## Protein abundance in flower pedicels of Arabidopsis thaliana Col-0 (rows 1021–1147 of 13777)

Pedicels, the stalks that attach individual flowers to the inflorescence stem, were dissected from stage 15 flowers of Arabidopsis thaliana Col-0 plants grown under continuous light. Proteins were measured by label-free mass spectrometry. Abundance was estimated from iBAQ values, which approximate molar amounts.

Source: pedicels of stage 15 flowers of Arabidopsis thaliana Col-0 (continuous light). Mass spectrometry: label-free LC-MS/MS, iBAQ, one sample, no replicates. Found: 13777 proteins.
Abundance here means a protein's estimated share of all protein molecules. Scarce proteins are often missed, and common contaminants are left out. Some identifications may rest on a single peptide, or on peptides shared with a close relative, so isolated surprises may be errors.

{"Rank": 1021, "Gene": "CYS1", "Protein id": "Q945Q1", "Protein": "Cysteine proteinase inhibitor 1", "Share (ppm)": 180}
{"Rank": 1022, "Gene": "At1g42960", "Protein id": "AT1G42960", "Protein": "Inner membrane localized protein", "Share (ppm)": 180}
{"Rank": 1023, "Gene": "At2g34810", "Protein id": "O64745", "Protein": "Berberine bridge enzyme-like 16", "Share (ppm)": 180}
{"Rank": 1024, "Gene": "RER4", "Protein id": "Q94CJ5", "Protein": "Protein RETICULATA-RELATED 4, chloroplastic", "Share (ppm)": 180}
{"Rank": 1025, "Gene": "ATX1", "Protein id": "Q94BT9", "Protein": "Copper transport protein ATX1", "Share (ppm)": 180}
{"Rank": 1026, "Gene": "CARB", "Protein id": "Q42601", "Protein": "Carbamoyl phosphate synthase arginine-specific large chain, chloroplastic", "Share (ppm)": 180}
{"Rank": 1027, "Gene": "TIF3B1", "Protein id": "Q9C5Z1", "Protein": "Eukaryotic translation initiation factor 3 subunit B", "Share (ppm)": 180}
{"Rank": 1028, "Gene": "HEME1", "Protein id": "Q93ZB6", "Protein": "Uroporphyrinogen decarboxylase 1, chloroplastic", "Share (ppm)": 180}
{"Rank": 1029, "Gene": "APS1", "Protein id": "Q9LIK9", "Protein": "ATP sulfurylase 1, chloroplastic", "Share (ppm)": 180}
{"Rank": 1030, "Gene": "FTSZ2-2", "Protein id": "Q9LXJ0", "Protein": "Cell division protein FtsZ homolog 2-2, chloroplastic", "Share (ppm)": 180}
{"Rank": 1031, "Gene": "At4g10300", "Protein id": "AT4G10300", "Protein": "(S)-ureidoglycine aminohydrolase cupin domain-containing protein", "Share (ppm)": 180}
{"Rank": 1032, "Gene": "MPC1", "Protein id": "Q949R9", "Protein": "Mitochondrial pyruvate carrier 1", "Share (ppm)": 180}
{"Rank": 1033, "Gene": "At5g13980", "Protein id": "Q8LPJ3", "Protein": "Probable alpha-mannosidase At5g13980", "Share (ppm)": 180}
{"Rank": 1034, "Gene": "RD21B", "Protein id": "Q9FMH8", "Protein": "Probable cysteine protease RD21B", "Share (ppm)": 180}
{"Rank": 1035, "Gene": "SEOB", "Protein id": "Q9SS87", "Protein": "Protein SIEVE ELEMENT OCCLUSION B", "Share (ppm)": 180}
{"Rank": 1036, "Gene": "TMN3", "Protein id": "Q9ZPS7", "Protein": "Transmembrane 9 superfamily member 3", "Share (ppm)": 180}
{"Rank": 1037, "Gene": "MDAR2", "Protein id": "Q93WJ8", "Protein": "Monodehydroascorbate reductase 2", "Share (ppm)": 180}
{"Rank": 1038, "Gene": "RPL36AA", "Protein id": "O23290", "Protein": "Large ribosomal subunit protein eL42z/eL42y", "Share (ppm)": 180}
{"Rank": 1039, "Gene": "PPC1", "Protein id": "Q9MAH0", "Protein": "Phosphoenolpyruvate carboxylase 1", "Share (ppm)": 180}
{"Rank": 1040, "Gene": "PGMP", "Protein id": "Q9SCY0", "Protein": "Phosphoglucomutase, chloroplastic", "Share (ppm)": 170}
{"Rank": 1041, "Gene": "At1g52360", "Protein id": "Q9C827", "Protein": "Coatomer subunit beta'-2", "Share (ppm)": 170}
{"Rank": 1042, "Gene": "At1g41830", "Protein id": "AT1G41830", "Protein": "AT1G41830 protein", "Share (ppm)": 170}
{"Rank": 1043, "Gene": "ANN2", "Protein id": "Q9XEE2", "Protein": "Annexin D2", "Share (ppm)": 170}
{"Rank": 1044, "Gene": "At1g75680", "Protein id": "Q8LCP6", "Protein": "Endoglucanase 10", "Share (ppm)": 170}
{"Rank": 1045, "Gene": "At2g35605", "Protein id": "AT2G35605", "Protein": "(thale cress) hypothetical protein", "Share (ppm)": 170}
{"Rank": 1046, "Gene": "VDAC4", "Protein id": "Q9FKM2", "Protein": "Mitochondrial outer membrane protein porin 4", "Share (ppm)": 170}
{"Rank": 1047, "Gene": "PPOX1", "Protein id": "P55826", "Protein": "Protoporphyrinogen oxidase 1, chloroplastic", "Share (ppm)": 170}
{"Rank": 1048, "Gene": "EMB2360", "Protein id": "P42770", "Protein": "Glutathione reductase, chloroplastic", "Share (ppm)": 170}
{"Rank": 1049, "Gene": "DCR", "Protein id": "Q9FF86", "Protein": "BAHD acyltransferase DCR", "Share (ppm)": 170}
{"Rank": 1050, "Gene": "KDSA1", "Protein id": "Q9AV97", "Protein": "2-dehydro-3-deoxyphosphooctonate aldolase 1", "Share (ppm)": 170}
{"Rank": 1051, "Gene": "RPL28", "Protein id": "O22795", "Protein": "Large ribosomal subunit protein bL28c", "Share (ppm)": 170}
{"Rank": 1052, "Gene": "SPP2", "Protein id": "Q9SJ66", "Protein": "Probable sucrose-phosphatase 2", "Share (ppm)": 170}
{"Rank": 1053, "Gene": "CML27", "Protein id": "Q9LE22", "Protein": "Probable calcium-binding protein CML27", "Share (ppm)": 170}
{"Rank": 1054, "Gene": "GRF3", "Protein id": "P42644", "Protein": "14-3-3-like protein GF14 psi", "Share (ppm)": 170}
{"Rank": 1055, "Gene": "SDH2-1", "Protein id": "Q8LBZ7", "Protein": "Succinate dehydrogenase [ubiquinone] iron-sulfur subunit 1, mitochondrial", "Share (ppm)": 170}
{"Rank": 1056, "Gene": "GLN1-1", "Protein id": "Q56WN1", "Protein": "Glutamine synthetase cytosolic isozyme 1-1", "Share (ppm)": 170}
{"Rank": 1057, "Gene": "FTSH5", "Protein id": "Q9FH02", "Protein": "ATP-dependent zinc metalloprotease FTSH 5, chloroplastic", "Share (ppm)": 170}
{"Rank": 1058, "Gene": "VAMP721", "Protein id": "Q9ZTW3", "Protein": "Vesicle-associated membrane protein 721", "Share (ppm)": 170}
{"Rank": 1059, "Gene": "At3g25290", "Protein id": "Q9LSE7", "Protein": "Cytochrome b561 and DOMON domain-containing protein At3g25290", "Share (ppm)": 170}
{"Rank": 1060, "Gene": "PIN1", "Protein id": "Q9SL42", "Protein": "Peptidyl-prolyl cis-trans isomerase Pin1", "Share (ppm)": 170}
{"Rank": 1061, "Gene": "PIP1.4", "Protein id": "Q39196", "Protein": "Probable aquaporin PIP1-4", "Share (ppm)": 170}
{"Rank": 1062, "Gene": "SSU1", "Protein id": "Q9ZW85", "Protein": "3-isopropylmalate dehydratase small subunit 1", "Share (ppm)": 170}
{"Rank": 1063, "Gene": "PBB1", "Protein id": "O23710", "Protein": "Proteasome subunit beta type-7-A", "Share (ppm)": 170}
{"Rank": 1064, "Gene": "At4g39970", "Protein id": "Q680K2", "Protein": "Haloacid dehalogenase-like hydrolase domain-containing protein At4g39970", "Share (ppm)": 170}
{"Rank": 1065, "Gene": "RPL18", "Protein id": "Q9SX68", "Protein": "Large ribosomal subunit protein uL18c", "Share (ppm)": 170}
{"Rank": 1066, "Gene": "PPI1", "Protein id": "O23144", "Protein": "Proton pump-interactor 1", "Share (ppm)": 170}
{"Rank": 1067, "Gene": "GLY3", "Protein id": "Q9C8L4", "Protein": "Persulfide dioxygenase ETHE1 homolog, mitochondrial", "Share (ppm)": 170}
{"Rank": 1068, "Gene": "RTNLB3", "Protein id": "Q9SH59", "Protein": "Reticulon-like protein B3", "Share (ppm)": 170}
{"Rank": 1069, "Gene": "IBI1", "Protein id": "Q9M084", "Protein": "Aspartate--tRNA ligase 2, cytoplasmic", "Share (ppm)": 170}
{"Rank": 1070, "Gene": "At3g28270", "Protein id": "Q9LHD9", "Protein": "UPF0496 protein At3g28270", "Share (ppm)": 170}
{"Rank": 1071, "Gene": "RABD2B", "Protein id": "Q9FPJ4", "Protein": "Ras-related protein RABD2b", "Share (ppm)": 170}
{"Rank": 1072, "Gene": "P5CSA", "Protein id": "P54887", "Protein": "Delta-1-pyrroline-5-carboxylate synthase A", "Share (ppm)": 170}
{"Rank": 1073, "Gene": "CEQORH", "Protein id": "Q9SV68", "Protein": "Chloroplast envelope quinone oxidoreductase homolog", "Share (ppm)": 170}
{"Rank": 1074, "Gene": "At5g42100", "Protein id": "Q9FHX5", "Protein": "Glucan endo-1,3-beta-glucosidase 10", "Share (ppm)": 170}
{"Rank": 1075, "Gene": "RH3", "Protein id": "Q8L7S8", "Protein": "DEAD-box ATP-dependent RNA helicase 3, chloroplastic", "Share (ppm)": 170}
{"Rank": 1076, "Gene": "RH38", "Protein id": "Q93ZG7", "Protein": "DEAD-box ATP-dependent RNA helicase 38", "Share (ppm)": 170}
{"Rank": 1077, "Gene": "CLPR3", "Protein id": "Q8L770", "Protein": "ATP-dependent Clp protease proteolytic subunit-related protein 3, chloroplastic", "Share (ppm)": 170}
{"Rank": 1078, "Gene": "CER1", "Protein id": "F4HVY0", "Protein": "Very-long-chain aldehyde decarbonylase CER1", "Share (ppm)": 170}
{"Rank": 1079, "Gene": "RCCR", "Protein id": "Q8LDU4", "Protein": "Red chlorophyll catabolite reductase, chloroplastic", "Share (ppm)": 170}
{"Rank": 1080, "Gene": "PYRE-F", "Protein id": "Q42586", "Protein": "Uridine 5'-monophosphate synthase", "Share (ppm)": 170}
{"Rank": 1081, "Gene": "QCR6-1", "Protein id": "Q0WWE3", "Protein": "Cytochrome b-c1 complex subunit 6-1, mitochondrial", "Share (ppm)": 170}
{"Rank": 1082, "Gene": "CSE", "Protein id": "Q9C942", "Protein": "Caffeoylshikimate esterase", "Share (ppm)": 170}
{"Rank": 1083, "Gene": "ACLA-1", "Protein id": "Q9SGY2", "Protein": "ATP-citrate synthase alpha chain protein 1", "Share (ppm)": 170}
{"Rank": 1084, "Gene": "BXL7", "Protein id": "Q9SGZ5", "Protein": "Probable beta-D-xylosidase 7", "Share (ppm)": 170}
{"Rank": 1085, "Gene": "THRRS", "Protein id": "O04630", "Protein": "Threonine--tRNA ligase, mitochondrial 1", "Share (ppm)": 170}
{"Rank": 1086, "Gene": "ASNAP2", "Protein id": "Q9SPE6", "Protein": "Alpha-soluble NSF attachment protein 2", "Share (ppm)": 170}
{"Rank": 1087, "Gene": "RBG2", "Protein id": "Q9SVM8", "Protein": "Glycine-rich RNA-binding protein 2, mitochondrial", "Share (ppm)": 170}
{"Rank": 1088, "Gene": "AT1G74910", "Protein id": "AT1G74910", "Protein": "", "Share (ppm)": 170}
{"Rank": 1089, "Gene": "GAL1", "Protein id": "Q9SEE5", "Protein": "Galactokinase", "Share (ppm)": 170}
{"Rank": 1090, "Gene": "TSN2", "Protein id": "Q9FLT0", "Protein": "Ribonuclease TUDOR 2", "Share (ppm)": 170}
{"Rank": 1091, "Gene": "At3g62530", "Protein id": "AT3G62530", "Protein": "Uncharacterized protein At3g62530", "Share (ppm)": 170}
{"Rank": 1092, "Gene": "PGR5", "Protein id": "Q9SL05", "Protein": "Protein PROTON GRADIENT REGULATION 5, chloroplastic", "Share (ppm)": 170}
{"Rank": 1093, "Gene": "RPT5B", "Protein id": "O04019", "Protein": "26S proteasome regulatory subunit 6A homolog B", "Share (ppm)": 170}
{"Rank": 1094, "Gene": "CLPR4", "Protein id": "Q8LB10", "Protein": "ATP-dependent Clp protease proteolytic subunit-related protein 4, chloroplastic", "Share (ppm)": 170}
{"Rank": 1095, "Gene": "At1g29850", "Protein id": "AT1G29850", "Protein": "Uncharacterized protein", "Share (ppm)": 170}
{"Rank": 1096, "Gene": "DIR20", "Protein id": "Q9C891", "Protein": "Dirigent protein 20", "Share (ppm)": 170}
{"Rank": 1097, "Gene": "STR9", "Protein id": "O48529", "Protein": "Rhodanese-like domain-containing protein 9, chloroplastic", "Share (ppm)": 160}
{"Rank": 1098, "Gene": "PGI1", "Protein id": "Q8H103", "Protein": "Glucose-6-phosphate isomerase 1, chloroplastic", "Share (ppm)": 160}
{"Rank": 1099, "Gene": "AT5G54760", "Protein id": "AT5G54760", "Protein": "", "Share (ppm)": 160}
{"Rank": 1100, "Gene": "PAS2", "Protein id": "Q8VZB2", "Protein": "Very-long-chain (3R)-3-hydroxyacyl-CoA dehydratase PASTICCINO 2", "Share (ppm)": 160}
{"Rank": 1101, "Gene": "PAI1", "Protein id": "Q42440", "Protein": "N-(5'-phosphoribosyl)anthranilate isomerase 1, chloroplastic", "Share (ppm)": 160}
{"Rank": 1102, "Gene": "RPN5A", "Protein id": "Q9FIB6", "Protein": "26S proteasome non-ATPase regulatory subunit 12 homolog A", "Share (ppm)": 160}
{"Rank": 1103, "Gene": "At1g80480", "Protein id": "AT1G80480", "Protein": "CobW C-terminal domain-containing protein", "Share (ppm)": 160}
{"Rank": 1104, "Gene": "GRF9", "Protein id": "Q96299", "Protein": "14-3-3-like protein GF14 mu", "Share (ppm)": 160}
{"Rank": 1105, "Gene": "PHS1", "Protein id": "Q9LIB2", "Protein": "Alpha-glucan phosphorylase 1", "Share (ppm)": 160}
{"Rank": 1106, "Gene": "emb2734", "Protein id": "AT5G19820", "Protein": "", "Share (ppm)": 160}
{"Rank": 1107, "Gene": "UXS2", "Protein id": "Q9LZI2", "Protein": "UDP-glucuronic acid decarboxylase 2", "Share (ppm)": 160}
{"Rank": 1108, "Gene": "MSRB2", "Protein id": "Q9C5C8", "Protein": "Peptide methionine sulfoxide reductase B2, chloroplastic", "Share (ppm)": 160}
{"Rank": 1109, "Gene": "FAR3", "Protein id": "Q93ZB9", "Protein": "Fatty acyl-CoA reductase 3", "Share (ppm)": 160}
{"Rank": 1110, "Gene": "RPP1B", "Protein id": "O23095", "Protein": "Large ribosomal subunit protein P1z", "Share (ppm)": 160}
{"Rank": 1111, "Gene": "MES2", "Protein id": "O80476", "Protein": "Methylesterase 2", "Share (ppm)": 160}
{"Rank": 1112, "Gene": "MSR1", "Protein id": "Q9LU40", "Protein": "Protein MANNAN SYNTHESIS-RELATED 1", "Share (ppm)": 160}
{"Rank": 1113, "Gene": "At5g64460", "Protein id": "Q9FGF0", "Protein": "Phosphoglycerate mutase-like protein 1", "Share (ppm)": 160}
{"Rank": 1114, "Gene": "FLU", "Protein id": "Q940U6", "Protein": "Protein FLUORESCENT IN BLUE LIGHT, chloroplastic", "Share (ppm)": 160}
{"Rank": 1115, "Gene": "At1g52510", "Protein id": "AT1G52510", "Protein": "(thale cress) hypothetical protein", "Share (ppm)": 160}
{"Rank": 1116, "Gene": "NSP5", "Protein id": "Q93XW5", "Protein": "Thiohydroximate-O-sulfate sulfur/sulfate-lyase (nitrile-forming) NSP5", "Share (ppm)": 160}
{"Rank": 1117, "Gene": "At4g36195", "Protein id": "AT4G36195", "Protein": "Prolyl carboxypeptidase like protein", "Share (ppm)": 160}
{"Rank": 1118, "Gene": "At1g48610", "Protein id": "Q94AD1", "Protein": "Putative DNA-binding protein At1g48610", "Share (ppm)": 160}
{"Rank": 1119, "Gene": "PDH-E1 BETA", "Protein id": "Q9C6Z3", "Protein": "Pyruvate dehydrogenase E1 component subunit beta-2, chloroplastic", "Share (ppm)": 160}
{"Rank": 1120, "Gene": "ACX4", "Protein id": "Q96329", "Protein": "Acyl-coenzyme A oxidase 4, peroxisomal", "Share (ppm)": 160}
{"Rank": 1121, "Gene": "PAB8", "Protein id": "Q9FXA2", "Protein": "Polyadenylate-binding protein 8", "Share (ppm)": 160}
{"Rank": 1122, "Gene": "At5g48480", "Protein id": "Q9LV66", "Protein": "Uncharacterized protein At5g48480", "Share (ppm)": 160}
{"Rank": 1123, "Gene": "At2g45300", "Protein id": "P05466", "Protein": "3-phosphoshikimate 1-carboxyvinyltransferase, chloroplastic", "Share (ppm)": 160}
{"Rank": 1124, "Gene": "MSR4", "Protein id": "P54150", "Protein": "Peptide methionine sulfoxide reductase A4, chloroplastic", "Share (ppm)": 160}
{"Rank": 1125, "Gene": "CYS4", "Protein id": "Q84WT8", "Protein": "Cysteine proteinase inhibitor 4", "Share (ppm)": 160}
{"Rank": 1126, "Gene": "STR16", "Protein id": "Q39129", "Protein": "Thiosulfate sulfurtransferase 16, chloroplastic", "Share (ppm)": 160}
{"Rank": 1127, "Gene": "BETAB-AD", "Protein id": "Q9SUS3", "Protein": "Beta-adaptin-like protein B", "Share (ppm)": 160}
{"Rank": 1128, "Gene": "VPS29", "Protein id": "Q9STT2", "Protein": "Vacuolar protein sorting-associated protein 29", "Share (ppm)": 160}
{"Rank": 1129, "Gene": "TIC55", "Protein id": "Q9SK50", "Protein": "Protein TIC 55, chloroplastic", "Share (ppm)": 160}
{"Rank": 1130, "Gene": "MFP1", "Protein id": "Q9LW85", "Protein": "MAR-binding filament-like protein 1", "Share (ppm)": 160}
{"Rank": 1131, "Gene": "RPN6", "Protein id": "Q9LP45", "Protein": "26S proteasome non-ATPase regulatory subunit 11 homolog", "Share (ppm)": 160}
{"Rank": 1132, "Gene": "MAP1B", "Protein id": "Q9FV52", "Protein": "Methionine aminopeptidase 1B, chloroplastic", "Share (ppm)": 160}
{"Rank": 1133, "Gene": "CPK3", "Protein id": "Q42479", "Protein": "Calcium-dependent protein kinase 3", "Share (ppm)": 160}
{"Rank": 1134, "Gene": "At3g26460", "Protein id": "AT3G26460", "Protein": "Major latex protein-like", "Share (ppm)": 160}
{"Rank": 1135, "Gene": "At1g11360", "Protein id": "AT1G11360", "Protein": "UspA domain-containing protein", "Share (ppm)": 160}
{"Rank": 1136, "Gene": "SBT1.6", "Protein id": "O49607", "Protein": "Subtilisin-like protease SBT1.6", "Share (ppm)": 160}
{"Rank": 1137, "Gene": "rps2", "Protein id": "P56797", "Protein": "Small ribosomal subunit protein uS2c", "Share (ppm)": 160}
{"Rank": 1138, "Gene": "At1g67280", "Protein id": "Q8W593", "Protein": "Probable lactoylglutathione lyase, chloroplastic", "Share (ppm)": 160}
{"Rank": 1139, "Gene": "HSP70-7", "Protein id": "Q9LTX9", "Protein": "Heat shock 70 kDa protein 7, chloroplastic", "Share (ppm)": 160}
{"Rank": 1140, "Gene": "PAP6", "Protein id": "Q9LW57", "Protein": "Plastid-lipid-associated protein 6, chloroplastic", "Share (ppm)": 160}
{"Rank": 1141, "Gene": "TIM9", "Protein id": "Q9XGX9", "Protein": "Mitochondrial import inner membrane translocase subunit TIM9", "Share (ppm)": 160}
{"Rank": 1142, "Gene": "OTC", "Protein id": "O50039", "Protein": "Ornithine transcarbamylase, chloroplastic", "Share (ppm)": 160}
{"Rank": 1143, "Gene": "DPE2", "Protein id": "Q8RXD9", "Protein": "4-alpha-glucanotransferase DPE2", "Share (ppm)": 160}
{"Rank": 1144, "Gene": "TIF3A1", "Protein id": "Q9LD55", "Protein": "Eukaryotic translation initiation factor 3 subunit A", "Share (ppm)": 160}
{"Rank": 1145, "Gene": "HSP70-9", "Protein id": "Q8GUM2", "Protein": "Heat shock 70 kDa protein 9, mitochondrial", "Share (ppm)": 160}
{"Rank": 1146, "Gene": "At1g29880", "Protein id": "O23627", "Protein": "Glycine--tRNA ligase, mitochondrial 1", "Share (ppm)": 160}
{"Rank": 1147, "Gene": "NAP1;1", "Protein id": "Q9SZI2", "Protein": "Nucleosome assembly protein 1;1", "Share (ppm)": 160}